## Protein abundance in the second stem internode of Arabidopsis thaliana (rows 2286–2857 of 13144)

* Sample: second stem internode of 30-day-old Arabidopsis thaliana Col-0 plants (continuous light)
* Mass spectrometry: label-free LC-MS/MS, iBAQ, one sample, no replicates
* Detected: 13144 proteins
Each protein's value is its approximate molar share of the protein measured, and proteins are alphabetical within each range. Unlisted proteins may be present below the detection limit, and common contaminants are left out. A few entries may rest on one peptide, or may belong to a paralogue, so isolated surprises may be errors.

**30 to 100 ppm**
Gene name	Protein
4CL2	4-coumarate--CoA ligase 2
AAE15	Long-chain-fatty-acid--[acyl-carrier-protein] ligase AEE15, chloroplastic
AAO	L-ascorbate oxidase
AAP19-1	AP-1 complex subunit sigma-1
ABCB28	ABC transporter B family member 28
ABCF1	ABC transporter F family member 1
ABCF3	ABC transporter F family member 3
ABCI8	Iron-sulfur cluster assembly SufBD family protein ABCI8, chloroplastic
ACP3	Acyl carrier protein 3, chloroplastic
ACT11	Actin-11
ADT6	Arogenate dehydratase/prephenate dehydratase 6, chloroplastic
AGD5	ADP-ribosylation factor GTPase-activating protein AGD5
AGD9	Probable ADP-ribosylation factor GTPase-activating protein AGD9
AIG2C	Protein AIG2 C
AKHSDH1	Bifunctional aspartokinase/homoserine dehydrogenase 1, chloroplastic
AKR4C10	Aldo-keto reductase family 4 member C10
AL4	PHD finger protein ALFIN-LIKE 4
ALS	Acetolactate synthase, chloroplastic
ALT3	Acyl-acyl carrier protein thioesterase ATL3, chloroplastic
ALY1	THO complex subunit 4A
AMY1	Alpha-amylase 1
AP17	AP-2 complex subunit sigma
APL3	Glucose-1-phosphate adenylyltransferase large subunit 3, chloroplastic
APP2	Aminopeptidase P2
APY2	Apyrase 2
ARP7	Actin-related protein 7
ASA2	Anthranilate synthase alpha subunit 2, chloroplastic
ASN2	Asparagine synthetase [glutamine-hydrolyzing] 2
At1g02475	Polyketide cyclase/dehydrase and lipid transport superfamily protein
At1g03350	BSD domain-containing protein
At1g04850	UBA domain-containing protein
At1g08370	mRNA-decapping enzyme-like protein
At1g10140	At1g10140
At1g14640	SWAP (Suppressor-of-White-APricot)/surp domain-containing protein
At1g16860	Uncharacterized membrane protein At1g16860
At1g19450	Sugar transporter ERD6-like 4
AT1G20220	
At1g20880	RNA-binding (RRM/RBD/RNP motifs) family protein
At1g21080	At1g21080/T22I11_9
At1g21350	At1g21350
At1g21500	(thale cress) hypothetical protein
At1g21630	Calcium-binding EF hand family protein
At1g24050	At1g24050/T23E23_11
At1g28680	(thale cress) hypothetical protein
At1g29040	50S ribosomal protein L34
At1g31730	AP-4 complex subunit epsilon
At1g31850	Probable methyltransferase PMT20
At1g33490	E3 ubiquitin-protein ligase
At1g33810	Uncharacterized protein
At1g42480	TLR4 regulator/MIR-interacting MSAP protein
At1g44820	At1g44820
At1g48750	(thale cress) hypothetical protein
At1g49740	(thale cress) hypothetical protein
At1g51160	Trafficking protein particle complex subunit
At1g54500	At1g54500/F20D21_31
At1g56700	Peptidase C15, pyroglutamyl peptidase I-like protein
At1g61730	Probable transcription factor At1g61730
At1g64760	Glucan endo-1,3-beta-glucosidase 8
At1g65010	Putative WEB family protein At1g65010, chloroplastic
At1g65985	Uncharacterized protein At1g65985
At1g66070	Eukaryotic translation initiation factor 3 subunit J
At1g66130	NAD(P)-binding Rossmann-fold superfamily protein
At1g66680	AR401
At1g67680	Signal recognition particle subunit SRP72
At1g69460	Transmembrane emp24 domain-containing protein p24delta10
At1g70570	Anthranilate phosphoribosyltransferase
At1g70650	Uncharacterized protein
At1g71840	Transducin family protein / WD-40 repeat family protein
At1g72880	AT1G72880 protein
At1g72960	Protein ROOT HAIR DEFECTIVE 3 homolog 1
At1g76140	Prolyl endopeptidase
At1g76810	Translation initiation factor IF-2 like protein
At1g77060	Carboxyvinyl-carboxyphosphonate phosphorylmutase, chloroplastic
At1g77670	At1g77670
At1g78260	RNA-binding (RRM/RBD/RNP motifs) family protein
At1g78850	EP1-like glycoprotein 3
At1g79010	NADH dehydrogenase [ubiquinone] iron-sulfur protein 8-A, mitochondrial
At1g79260	Peroxynitrite isomerase Rv2717c
At1g79990	Coatomer subunit beta'-1
At2g01600	Putative clathrin assembly protein At2g01600
At2g04410	RPM1-interacting protein 4 (RIN4) family protein
At2g07360	Uncharacterized protein At2g07360
At2g14880	DM2 domain-containing protein
At2g17340	Damage-control phosphatase At2g17340
At2g17695	UPF0548 protein At2g17695
AT2G18740	
At2g20690	Riboflavin synthase
At2g21960	Expressed protein
At2g23090	Uncharacterized protein At2g23090
At2g25310	ER membrane protein complex subunit-like protein (DUF2012)
At2g25830	Probable transcriptional regulatory protein At2g25830
At2g25950	PITH domain protein (DUF1000)
At2g32580	Transmembrane protein, putative (DUF1068)
At2g33410	RRM domain-containing protein
At2g33590	CRL1
At2g35450	Uncharacterized protein At2g35450
At2g35605	(thale cress) hypothetical protein
At2g36835	(thale cress) hypothetical protein
At2g37690	phosphoribosylaminoimidazole carboxylase
At2g38710	Uncharacterized protein At2g38710
At2g40600	Appr-1-p processing enzyme family protein
At2g40730	CTEXP
At2g47380	Probable cytochrome c oxidase subunit 5C-1
AT2G47960	
At3g02900	Low-density receptor-like protein
At3g03070	NADH dehydrogenase [ubiquinone] iron-sulfur protein 6, mitochondrial
At3g03920	Putative H/ACA ribonucleoprotein complex subunit 1-like protein 1
At3g05230	Signal peptidase complex subunit 3A
At3g05280	Protein YIP
At3g07090	AT3G07090 protein
At3g07570	Cytochrome b561 and DOMON domain-containing protein At3g07570
AT3G07750	
At3g08943	ARM repeat superfamily protein
AT3G09980	
AT3G11070	
At3g11400	Eukaryotic translation initiation factor 3 subunit like protein
At3g15110	At3g15110
At3g15290	(thale cress) hypothetical protein
At3g15410	Leucine-rich repeat (LRR) family protein
At3g15680	At3g15680
At3g15980	Coatomer subunit beta'-3
At3g19010	Fe2OG dioxygenase domain-containing protein
At3g19320	Leucine-rich repeat (LRR) family protein
At3g19370	(thale cress) hypothetical protein
At3g20100	Uncharacterized protein
At3g20680	(thale cress) hypothetical protein
AT3G23700	
At3g32930	6,7-dimethyl-8-ribityllumazine synthase
At3g42950	Polygalacturonase
At3g47560	Alpha/beta-Hydrolases superfamily protein
AT3G47800	
At3g50520	Phosphoglycerate mutase-like protein 4
AT3G50590	
At3g51140	DnaJ (DUF3353)
At3g52470	(thale cress) hypothetical protein
At3g52990	Pyruvate kinase
At3g53180	Nodulin / glutamate-ammonia ligase-like protein
At3g53970	Probable proteasome inhibitor
At3g58600	Adaptin ear-binding coat-associated protein 1 NECAP-1
At3g59020	Importin beta-like SAD2 homolog
At3g59500	Integral membrane HRF1 family protein
At3g60340	Palmitoyl-protein thioesterase 1
AT3G61540	
At3g61750	Cytochrome b561 and DOMON domain-containing protein At3g61750
At3g62530	Uncharacterized protein At3g62530
At4g11175	Translation initiation factor IF-1, chloroplastic
At4g12340	AT4g12340/T4C9_180
AT4G14420	
At4g14930	(thale cress) hypothetical protein
At4g15545	Uncharacterized protein At4g15545
At4g19880	Uncharacterized protein At4g19880
At4g23470	PLAC8 family protein
At4g23730	glucose-6-phosphate 1-epimerase
At4g24930	Thylakoid lumenal 17.9 kDa protein, chloroplastic
At4g25680	PPPDE domain-containing protein
At4g26220	Probable caffeoyl-CoA O-methyltransferase At4g26220
At4g26910	Dihydrolipoyllysine-residue succinyltransferase component of 2-oxoglutarate dehydrogenase complex 2, mitochondrial
At4g27435	At4g27438
At4g28100	Uncharacterized GPI-anchored protein At4g28100
At4g28300	Formin-like protein (DUF1421)
AT4G29260	
At4g29490	Xaa-Pro dipeptidase
AT4G29520	
At4g31790	Probable diphthine methyl ester synthase
At4g33360	Uncharacterized protein At4g33360
At4g34150	At4g34150
At4g34480	Glucan endo-1,3-beta-glucosidase 7
At4g34920	Phosphatidylinositol-specific phospholipase C X domain-containing protein
At4g34950	Uncharacterized protein
At4g35785	RNA-binding (RRM/RBD/RNP motifs) family protein
At4g36945	PI-PLC X domain-containing protein At5g67130
AT4G38350	
At4g38690	(thale cress) hypothetical protein
At5g01010	Uncharacterized protein At5g01010
AT5G01970	
At5g03460	(thale cress) hypothetical protein
At5g03610	GDSL esterase/lipase At5g03610
At5g04420	Acyl-CoA-binding domain-containing protein
At5g04830	(thale cress) hypothetical protein
At5g04885	Uncharacterized protein At5g04885
AT5G05520	
At5g07910	Leucine-rich repeat (LRR) family protein
At5g08160	non-specific serine/threonine protein kinase
At5g08180	H/ACA ribonucleoprotein complex subunit 2-like protein
At5g09620	Octicosapeptide/Phox/Bem1p family protein
At5g10460	At5g10460
AT5G11720	
At5g12110	Elongation factor 1-beta 1
At5g14120	(thale cress) hypothetical protein
At5g14260	Uncharacterized protein At5g14260
At5g14540	AT5G14540 protein
At5g15910	NAD(P)-binding Rossmann-fold superfamily protein
At5g17000	2-alkenal reductase [NAD(P)(+)]
At5g18470	Bulb-type lectin domain-containing protein
At5g19485	Translation initiation factor eIF2B subunit gamma
At5g20660	Zn-dependent exopeptidases superfamily protein
At5g21060	Homoserine dehydrogenase
At5g24460	Uncharacterized protein
At5g27430	Signal peptidase complex subunit 3B
At5g42850	Thioredoxin-like protein Clot
At5g46070	Uncharacterized protein At5g46070
At5g47840	Adenylate kinase 2, chloroplastic
At5g48790	LOW PSII ACCUMULATION protein (DUF1995)
At5g49555	Pyridine nucleotide-disulfide oxidoreductase domain-containing protein 2
At5g59870	Probable histone H2A.7
At5g60460	Protein transport protein Sec61 subunit beta
At5g61970	Signal recognition particle subunit SRP68
At5g64130	(thale cress) hypothetical protein
At5g64250	Uncharacterized protein
At5g64400	(thale cress) hypothetical protein
At5g64430	At5g64430
At5g65840	Thioredoxin superfamily protein
At5g66050	Wound-responsive family protein
At5g66720	Probable protein phosphatase 2C 80
At5g67490	Succinate dehydrogenase assembly factor 4, mitochondrial
ATARFC1	
ATEXO70D2	
ATJ15	Chaperone protein dnaJ 15
ATR1	NADPH--cytochrome P450 reductase 1
ATS1	Glycerol-3-phosphate acyltransferase, chloroplastic
ATTI3	Defensin-like protein 194
AVPL1	Pyrophosphate-energized membrane proton pump 2
AXR1	NEDD8-activating enzyme E1 regulatory subunit AXR1
AXS1	UDP-D-apiose/UDP-D-xylose synthase 1
BCAT5	Branched-chain-amino-acid aminotransferase 5, chloroplastic
BCCP2	Biotin carboxyl carrier protein of acetyl-CoA carboxylase 2, chloroplastic
BCE2	Lipoamide acyltransferase component of branched-chain alpha-keto acid dehydrogenase complex, mitochondrial
BETAA-AD	Beta-adaptin-like protein A
BGAL2	Beta-galactosidase 2
BGLU26	Beta-glucosidase 26, peroxisomal
BGLU42	Beta-glucosidase 42
BRR2A	DExH-box ATP-dependent RNA helicase DExH12
BSK2	Serine/threonine-protein kinase BSK2
BSL1	Serine/threonine-protein phosphatase BSL1
BSL2	Serine/threonine-protein phosphatase BSL2
BXL6	Probable beta-D-xylosidase 6
CAD1	Probable cinnamyl alcohol dehydrogenase 1
CAND1	Cullin-associated NEDD8-dissociated protein 1
CAND7	Protein CANDIDATE G-PROTEIN COUPLED RECEPTOR 7
CAR10	Protein C2-DOMAIN ABA-RELATED 10
CARK1	Receptor-like cytoplasmic kinase 1
CB5-A	Cytochrome b5 isoform A
CCT6A	T-complex protein 1 subunit zeta 1
CDKA-1	Cyclin-dependent kinase A-1
CEL1	Endoglucanase 8
CESA4	Cellulose synthase A catalytic subunit 4 [UDP-forming]
CFIS2	Pre-mRNA cleavage factor Im 25 kDa subunit 2
CHMP1B	ESCRT-related protein CHMP1B
CJD1	Protein CHLOROPLAST J-LIKE DOMAIN 1, chloroplastic
CLMP1	Protein CLMP1
CLO	110 kDa U5 small nuclear ribonucleoprotein component CLO
CLPP3	ATP-dependent Clp protease proteolytic subunit 3, chloroplastic
CLPR1	ATP-dependent Clp protease proteolytic subunit-related protein 1, chloroplastic
CML20	Probable calcium-binding protein CML20
COB	Protein COBRA
COV1	Protein CONTINUOUS VASCULAR RING 1
COX6A	Cytochrome c oxidase subunit 6a, mitochondrial
CPFTSY	Cell division protein FtsY homolog, chloroplastic
CPK29	Calcium-dependent protein kinase 29
CPK5	Calcium-dependent protein kinase 5
CPN60B2	Chaperonin 60 subunit beta 2, chloroplastic
CRRSP38	Cysteine-rich repeat secretory protein 38
CSLA9	Glucomannan 4-beta-mannosyltransferase 9
CSN3	COP9 signalosome complex subunit 3
CSP1	Cold shock protein 1
CSP3	Cold shock domain-containing protein 3
CSY2	Citrate synthase 2, peroxisomal
CSY3	Citrate synthase 3, peroxisomal
CTF2B	
CuAOzeta	Amine oxidase [copper-containing] zeta, peroxisomal
CWINV3	Beta-fructofuranosidase, insoluble isoenzyme CWINV3
CXE7	Probable carboxylesterase 7
CYB561A	Transmembrane ascorbate ferrireductase 1
CYC1-2	Cytochrome c1 2, heme protein, mitochondrial
CYP706A6	
CYP96A15	Alkane hydroxylase MAH1
CYP97C1	Carotene epsilon-monooxygenase, chloroplastic
DCP5	Protein decapping 5
DDB1A	DNA damage-binding protein 1a
DEGP5	Protease Do-like 5, chloroplastic
DEK4	DEK domain-containing chromatin-associated protein 4
DHDPS2	4-hydroxy-tetrahydrodipicolinate synthase 2, chloroplastic
DHNAT1	1,4-dihydroxy-2-naphthoyl-CoA thioesterase 1
DRG3	Developmentally-regulated G-protein 3
DRT100	DNA damage-repair/toleration protein DRT100
DSEL	Phospholipase A1-IIgamma
DSK2A	Ubiquitin domain-containing protein DSK2a
DSP4	Phosphoglucan phosphatase DSP4, chloroplastic
DVR	Divinyl chlorophyllide a 8-vinyl-reductase, chloroplastic
EB1B	Microtubule-associated protein RP/EB family member 1B
EBM	Mannosylglycoprotein endo-beta-mannosidase
ECA1	Calcium-transporting ATPase 1, endoplasmic reticulum-type
ECR1	NEDD8-activating enzyme E1 catalytic subunit
EDD1	Glycine--tRNA ligase, chloroplastic/mitochondrial 2
EIF(ISO)4E	Eukaryotic translation initiation factor isoform 4E
EIF(ISO)4G1	Eukaryotic translation initiation factor isoform 4G-1
EIF2A	Eukaryotic translation initiation factor 2 subunit alpha
EMB2731	ER membrane protein complex subunit 8/9 homolog
EMB2768	Tyrosine--tRNA ligase, chloroplastic/mitochondrial
ERDJ2A	DnaJ protein ERDJ2A
ETFA	Electron transfer flavoprotein subunit alpha, mitochondrial
EXL2	Protein EXORDIUM-like 2
EXPA3	Expansin-A3
FAP3	Fatty-acid-binding protein 3, chloroplastic
FCLY	Farnesylcysteine lyase
FDC1	Ferredoxin C 1, chloroplastic
FDC2	Ferredoxin C 2, chloroplastic
FIS1A	Mitochondrial fission 1 protein A
FKBP20-2	Peptidyl-prolyl cis-trans isomerase FKBP20-2, chloroplastic
FLK	Flowering locus K homology domain
FLZ6	FCS-Like Zinc finger 6
FMOGS-OX1	Flavin-containing monooxygenase FMO GS-OX1
G6PD1	Glucose-6-phosphate 1-dehydrogenase 1, chloroplastic
GAE6	UDP-glucuronate 4-epimerase 6
GALAK	Galacturonokinase
GAT1	Thioredoxin M3, chloroplastic
GAUT12	Probable galacturonosyltransferase 12
GC1	Epimerase family protein SDR39U1 homolog, chloroplastic
GDPD5	Glycerophosphodiester phosphodiesterase GDPD5
GGCT2;3	Gamma-glutamylcyclotransferase 2-3
GLCAK1	Glucuronokinase 1
GLX2-4	Probable hydroxyacylglutathione hydrolase 2, chloroplastic
GPP1	(DL)-glycerol-3-phosphatase 1, mitochondrial
GPP2	(DL)-glycerol-3-phosphatase 2
GRF5	14-3-3-like protein GF14 upsilon
GRXC1	Glutaredoxin-C1
GRXS15	Monothiol glutaredoxin-S15, mitochondrial
GSTL2	Glutathione S-transferase L2, chloroplastic
GULLO3	L-gulonolactone oxidase 3
GWD1	Alpha-glucan water dikinase 1, chloroplastic
GXM1	Glucuronoxylan 4-O-methyltransferase 1
GYRA	DNA gyrase subunit A, chloroplastic/mitochondrial
HCAR	7-hydroxymethyl chlorophyll a reductase, chloroplastic
HDT2	Histone deacetylase HDT2
HIR1	Hypersensitive-induced response protein 1
HISN1A	ATP phosphoribosyltransferase 1, chloroplastic
HISN3	1-(5-phosphoribosyl)-5-[(5-phosphoribosylamino)methylideneamino] imidazole-4-carboxamide isomerase HISN3, chloroplastic
HISN7	Bifunctional phosphatase IMPL2, chloroplastic
HIT4	Protein HEAT INTOLERANT 4
HMGB4	High mobility group B protein 4
HON4	
HSP70-16	Heat shock 70 kDa protein 16
IGPS	Indole-3-glycerol phosphate synthase, chloroplastic
ILL1	IAA-amino acid hydrolase ILR1-like 1
IPK2b	Inositol polyphosphate multikinase beta
IPMS2	2-isopropylmalate synthase 2, chloroplastic
IRX14	Beta-1,4-xylosyltransferase IRX14
IRX15	Protein IRREGULAR XYLEM 15
IRX9	Beta-1,4-xylosyltransferase IRX9
ISA3	Isoamylase 3, chloroplastic
ISPE	4-diphosphocytidyl-2-C-methyl-D-erythritol kinase, chloroplastic
ISU1	Iron-sulfur cluster assembly protein 1
ITPK1	Inositol-tetrakisphosphate 1-kinase 1
KEA1	K(+) efflux antiporter 1, chloroplastic
KEA2	K(+) efflux antiporter 2, chloroplastic
LAC11	Laccase-11
LACS3	Long chain acyl-CoA synthetase 3
LCB1	Long chain base biosynthesis protein 1
LESV	Protein LIKE EARLY STARVATION, chloroplastic
LGALDH	L-galactose dehydrogenase
LLP	Lectin-like protein
LOX6	Lipoxygenase 6, chloroplastic
LPA2	Protein LPA2
LPAT2	1-acyl-sn-glycerol-3-phosphate acyltransferase 2
LPR2	Multicopper oxidase LPR2
LRR-RLK	Probable leucine-rich repeat receptor-like serine/threonine-protein kinase At3g14840
LTP7	Non-specific lipid-transfer protein 7
LTPG14	Non-specific lipid transfer protein GPI-anchored 14
LUP1	Lupeol synthase 1
MAN6	Mannan endo-1,4-beta-mannosidase 6
MAP1A	Methionine aminopeptidase 1A
MBD11	Methyl-CpG-binding domain-containing protein 11
MBF1B	Multiprotein-bridging factor 1b
MBP1	Myrosinase-binding protein 1
MBS2	Protein METHYLENE BLUE SENSITIVITY 2
MCCA	Methylcrotonoyl-CoA carboxylase subunit alpha, mitochondrial
MCCB	Methylcrotonoyl-CoA carboxylase beta chain, mitochondrial
MCTP6	Multiple C2 domain and transmembrane region protein 6
MDAR4	Monodehydroascorbate reductase 4, peroxisomal
MED9	Mediator of RNA polymerase II transcription subunit 9
MEE23	Monolignol oxidoreductase AtBBE-like 15
MES16	pFDCC methylesterase MES16
MKK1	Mitogen-activated protein kinase kinase 1
MKK2	Mitogen-activated protein kinase kinase 2
MLP34	MLP-like protein 34
MRF1	MA3 DOMAIN-CONTAINING TRANSLATION REGULATORY FACTOR 1
MRS2-11	Magnesium transporter MRS2-11, chloroplastic
MSBP2	Membrane steroid-binding protein 2
MSI1	Histone-binding protein MSI1
MSR2	Protein MANNAN SYNTHESIS-RELATED 2
MSRA1	Peptide methionine sulfoxide reductase A1
MTK	Methylthioribose kinase
MTX1	Mitochondrial outer membrane import complex protein METAXIN
NAA10	N-terminal acetyltransferase A complex catalytic subunit NAA10
NAT6	Nucleobase-ascorbate transporter 6
NCA1	Protein NCA1
ND1	NADH-ubiquinone oxidoreductase chain 1
ndhF	NAD(P)H-quinone oxidoreductase subunit 5, chloroplastic
ndhI	NAD(P)H-quinone oxidoreductase subunit I, chloroplastic
ndhJ	NAD(P)H-quinone oxidoreductase subunit J, chloroplastic
NFYC1	Nuclear transcription factor Y subunit C-1
NHL10	NDR1/HIN1-like protein 10
NIA2	Nitrate reductase [NADH] 2
NIFU1	NifU-like protein 1, chloroplastic
NIFU4	NifU-like protein 4, mitochondrial
NMT2	Phosphoethanolamine N-methyltransferase 2
NPC3	Non-specific phospholipase C3
NPF8.3	Protein NRT1/ PTR FAMILY 8.3
NQR	
NSP4	Thiohydroximate-O-sulfate sulfur/sulfate-lyase (nitrile-forming) NSP4
NUDT7	Nudix hydrolase 7
OEP64	Outer envelope protein 64, chloroplastic
OVA2	Isoleucine--tRNA ligase, chloroplastic/mitochondrial
OVA3	Glutamate--tRNA ligase, chloroplastic/mitochondrial
OVA4	Tryptophan--tRNA ligase, chloroplastic/mitochondrial
P4H10	Probable prolyl 4-hydroxylase 10
P4H5	Prolyl 4-hydroxylase 5
P5CSB	Delta-1-pyrroline-5-carboxylate synthase B
PABN1	Polyadenylate-binding protein 1
PAF2	Proteasome subunit alpha type-1-B
PAHX	Phytanoyl-CoA dioxygenase
PANK2	Pantothenate kinase 2
PAO5	Probable polyamine oxidase 5
PAP10	Purple acid phosphatase 10
PAS2	Very-long-chain (3R)-3-hydroxyacyl-CoA dehydratase PASTICCINO 2
PBB2	Proteasome subunit beta type-7-B
PDIL1-6	Protein disulfide isomerase-like 1-6
PDIL5-1	Protein disulfide-isomerase 5-1
PDLP3	Plasmodesmata-located protein 3
PDX12	Pyridoxal 5'-phosphate synthase-like subunit PDX1.2
PER22	Peroxidase 22
PER3	Peroxidase 3
PER53	Peroxidase 53
PER67	Peroxidase 67
PER71	Peroxidase 71
PERK1	Proline-rich receptor-like protein kinase PERK1
PEX22	Peroxisome biogenesis protein 22
PFD6	Prefoldin subunit 6
PFP-BETA2	Pyrophosphate--fructose 6-phosphate 1-phosphotransferase subunit beta 2
PGDH3	D-3-phosphoglycerate dehydrogenase 3, chloroplastic
PGM	Phosphoglycerate mutase-like protein
PH1	Pleckstrin homology domain-containing protein 1
PHOT1	Phototropin-1
PHT2-1	Inorganic phosphate transporter 2-1, chloroplastic
PIMT1	Protein-L-isoaspartate O-methyltransferase 1
PIRL9	Plant intracellular Ras-group-related LRR protein 9
PKP3	Plastidial pyruvate kinase 3, chloroplastic
PME44	Probable pectinesterase/pectinesterase inhibitor 44
PNP1	Polyribonucleotide nucleotidyltransferase 1, chloroplastic
PP2A1	Serine/threonine-protein phosphatase PP2A-1 catalytic subunit
PP2AB1	Serine/threonine protein phosphatase 2A 55 kDa regulatory subunit B alpha isoform
PPA4	Soluble inorganic pyrophosphatase 4
PPA5	Soluble inorganic pyrophosphatase 5
PPD2	PsbP domain-containing protein 2, chloroplastic
PRF5	Profilin-5
PROT1	Proline transporter 1
PRP39-1	Pre-mRNA-processing factor 39-1
PRS5	Ribose-phosphate pyrophosphokinase 5, chloroplastic
PTAC5	Protein disulfide isomerase pTAC5, chloroplastic
PTI11	PTI1-like tyrosine-protein kinase 1
PUMP5	Mitochondrial uncoupling protein 5
PUR2	Phosphoribosylamine--glycine ligase, chloroplastic
PUR7	Phosphoribosylaminoimidazole-succinocarboxamide synthase, chloroplastic
PUX4	Plant UBX domain-containing protein 4
PVA13	Vesicle-associated protein 1-3
PXG5	Probable peroxygenase 5
PYRB	Aspartate carbamoyltransferase, chloroplastic
PYRD	Dihydroorotate dehydrogenase (quinone), mitochondrial
QPT	Nicotinate-nucleotide pyrophosphorylase [carboxylating], chloroplastic
QUA3	Probable pectin methyltransferase QUA3
RABA1B	Ras-related protein RABA1b
RABA2A	Ras-related protein RABA2a
RABC2A	Ras-related protein RABC2a
RABE1A	Ras-related protein RABE1a
RABG3C	Ras-related protein RABG3c
RABG3E	Ras-related protein RABG3e
RALF23	Rapid alkalinization factor 23
RALFL34	Protein RALF-like 34
RANBP1C	Ran-binding protein 1 homolog c
RBL2	RHOMBOID-like protein 2
RCE1	NEDD8-conjugating enzyme Ubc12
RFS6	Probable galactinol--sucrose galactosyltransferase 6
RGGA	RGG repeats nuclear RNA binding protein A
RIN1	RuvB-like protein 1
RLP51	Receptor-like protein 51
RPL14A	Large ribosomal subunit protein eL14z
RPL19B	Large ribosomal subunit protein eL19z
RPL26B	Large ribosomal subunit protein uL24y
RPL27AC	Large ribosomal subunit protein uL15x
RPL35AB	Large ribosomal subunit protein eL33z
rpoA	DNA-directed RNA polymerase subunit alpha
RPP1A	Large ribosomal subunit protein P1w
RPS21B	Small ribosomal subunit protein eS21z
RPS3C	Small ribosomal subunit protein uS3x
RRA3	Arabinosyltransferase RRA3
RS41	Serine/arginine-rich splicing factor RS41
SAC6	Phosphoinositide phosphatase SAC6
SAC7	Phosphoinositide phosphatase SAC7
SAL3	Probable 3'(2'),5'-bisphosphate nucleotidase 3
SAP130A	
SAT5	Serine acetyltransferase 5
SBE2.1	1,4-alpha-glucan-branching enzyme 2-1, chloroplastic/amyloplastic
SCPL25	Serine carboxypeptidase-like 25
SCPL27	Serine carboxypeptidase-like 27
SCPL29	Serine carboxypeptidase-like 29
SCPL34	Serine carboxypeptidase-like 34
SCPL42	Serine carboxypeptidase-like 42
SCPL51	Serine carboxypeptidase-like 51
SCPL8	Serine carboxypeptidase-like 8
SDR	Tropinone reductase homolog At2g29360
SEC221	25.3 kDa vesicle transport protein SEC22-1
SEC23B	Protein transport protein SEC23 B
SEC6	Exocyst complex component SEC6
SEC8	Exocyst complex component SEC8
SH3P1	SH3 domain-containing protein 1
SH3P2	SH3 domain-containing protein 2
SKP1A	SKP1-like protein 1A
SMB	
SMD3B	Small nuclear ribonucleoprotein SmD3b
SMT1	Cycloartenol-C-24-methyltransferase
SMT2	24-methylenesterol C-methyltransferase 2
SOUL-1	
SR1IP1	BTB/POZ domain-containing protein SR1IP1
SR34A	Serine/arginine-rich splicing factor SR34A
SRK2A	Serine/threonine-protein kinase SRK2A
SRP19	Signal recognition particle 19 kDa protein
SUMO2	Small ubiquitin-related modifier 2
SUN1	SUN domain-containing protein 1
TAT	Tyrosine aminotransferase
TBL40	Protein trichome birefringence-like 40
TET3	Tetraspanin-3
TIC214	Protein TIC 214
TIC56	Protein TIC 56, chloroplastic
TIM10	Mitochondrial import inner membrane translocase subunit TIM10
TIM23-2	Mitochondrial import inner membrane translocase subunit TIM23-2
TIM44-2	Mitochondrial import inner membrane translocase subunit TIM44-2
TIM9	Mitochondrial import inner membrane translocase subunit TIM9
TMN8	Transmembrane 9 superfamily member 8
TOC159	Translocase of chloroplast 159, chloroplastic
TOL9	TOM1-like protein 9
TOM20-2	Mitochondrial import receptor subunit TOM20-2
TPR1	
TPS5	Alpha,alpha-trehalose-phosphate synthase [UDP-forming] 5
TS2	Threonine synthase 2, chloroplastic
TSB1	Tryptophan synthase beta chain 1, chloroplastic
TTL	Uric acid degradation bifunctional protein TTL
TUBA6	Tubulin alpha-6 chain
U2AF65A	Splicing factor U2af large subunit A
UBC7	Ubiquitin-conjugating enzyme E2 7
UBP14	Ubiquitin carboxyl-terminal hydrolase 14
UBP19	Ubiquitin carboxyl-terminal hydrolase 19
UGGT	UDP-glucose:glycoprotein glucosyltransferase
UGLYAH	(S)-ureidoglycine aminohydrolase
URH2	Probable uridine nucleosidase 2
UXT1	UDP-xylose transporter 1
VAMP714	Vesicle-associated membrane protein 714
VCL1	Protein VACUOLELESS1
VCS	Enhancer of mRNA-decapping protein 4
VHA-a2	V-type proton ATPase subunit a2
VPS11	Vacuolar protein-sorting-associated protein 11 homolog
VPS2.1	Vacuolar protein sorting-associated protein 2 homolog 1
VPS26A	Vacuolar protein sorting-associated protein 26A
VPS32.2	Vacuolar protein sorting-associated protein 32 homolog 2
VPS33	Vacuolar protein-sorting-associated protein 33 homolog
VTE1	Tocopherol cyclase, chloroplastic
VTE4	Tocopherol O-methyltransferase, chloroplastic
WDL4	Protein WVD2-like 4
XI-K	Myosin-17
XK1	D-ribulose kinase
XPO1	Protein EXPORTIN 1A
Y14	RNA-binding protein Y14
Y3IP1	Ycf3-interacting protein 1, chloroplastic